**Positive-mode metabolite profile of tea plant (Camellia sinensis) leaves six weeks after leaf beetle feeding versus undamaged controls**

Field plots of the tea cultivar Zhuyeqi were either left undamaged or exposed for three days to adults of the leaf beetle Basilepta melanopus, which were then removed. Leaves were collected six weeks later, during the recovery or compensation stage. The leaves were surface-sterilized, freeze-dried, extracted in methanol and profiled by widely targeted UPLC-MS/MS in multiple reaction monitoring mode. The comparison asks how a tea leaf's chemistry differs during regrowth after insect attack.

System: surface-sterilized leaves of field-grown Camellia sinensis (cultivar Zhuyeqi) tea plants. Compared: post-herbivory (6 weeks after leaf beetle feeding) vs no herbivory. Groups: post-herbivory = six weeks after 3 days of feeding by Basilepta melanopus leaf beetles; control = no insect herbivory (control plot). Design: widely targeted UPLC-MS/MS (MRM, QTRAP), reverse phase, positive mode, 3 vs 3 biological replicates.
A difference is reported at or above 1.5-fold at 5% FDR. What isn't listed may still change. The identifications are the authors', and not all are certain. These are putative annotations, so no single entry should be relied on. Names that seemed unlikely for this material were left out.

Of 90 compounds compared, 5 were higher and 2 lower in “post-herbivory” than in “control”.

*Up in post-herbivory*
LPC 18:3: 3.4×; LPE 18:3: 3×; Histidine: 1.9×; LPC 18:2: 1.8×; Isoleucine (tentative): 1.6×.

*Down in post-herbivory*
S-Adenosylmethionine: 2.2×; S-Adenosylhomocysteine: 2.1×.

Lysophospholipids carrying 18:3 and 18:2 chains (LPC 18:3, LPE 18:3, LPC 18:2) are higher after herbivory, which fits continued turnover of membrane lipids rich in linolenic acid. S-adenosylmethionine and its demethylated product S-adenosylhomocysteine are both about twofold lower. The sampled leaves were the damaged ones, with many feeding holes, so some differences may reflect wounded tissue, and only one time point was sampled.